Cer 18:1;O2/16:1

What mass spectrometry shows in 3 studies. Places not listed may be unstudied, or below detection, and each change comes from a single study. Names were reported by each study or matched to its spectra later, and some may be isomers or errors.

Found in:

blood (Homo sapiens)  1 study
blood plasma (Homo sapiens)  1 study
gingiva (Homo sapiens)  1 study
epidermis (Mus musculus)  1 study